== Serum phospholipids and triglycerides in HBeAg-positive immune active chronic hepatitis B versus healthy adults ==

In the immune active phase of chronic hepatitis B, patients are HBeAg-positive, have high viral DNA and raised ALT, reflecting immune-mediated liver injury. Serum from untreated patients in this phase was compared with serum from healthy adults. The comparison used a targeted positive-mode lipid panel covering glycerophospholipids, sphingomyelins and triglycerides.

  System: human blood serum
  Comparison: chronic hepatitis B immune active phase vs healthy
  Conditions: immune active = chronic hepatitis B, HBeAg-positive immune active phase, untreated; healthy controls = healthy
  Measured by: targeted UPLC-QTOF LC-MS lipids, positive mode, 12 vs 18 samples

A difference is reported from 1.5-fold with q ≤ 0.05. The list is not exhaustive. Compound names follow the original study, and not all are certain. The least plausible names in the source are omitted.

Of 97 compounds tested, 2 were higher and 4 lower in “immune active” than in “healthy controls”.

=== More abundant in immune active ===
PC O-36:6: 1.6x, 9/12 agree; LPC O-18:1: 1.6x, 12/12 agree.

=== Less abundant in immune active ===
TG 46:2: 1.9x, 12/12 agree; PC 34:4: 1.9x, 12/12 agree; TG 44:2: 1.6x, 11/12 agree; PE 38:4: 1.5x, 12/12 agree.

The two lipids that were higher in patients are both ether-linked choline lipids, PC O-36:6 and LPC O-18:1. Short-chain triglycerides (TG 44:2 and TG 46:2), PC 34:4 and PE 38:4 were lower.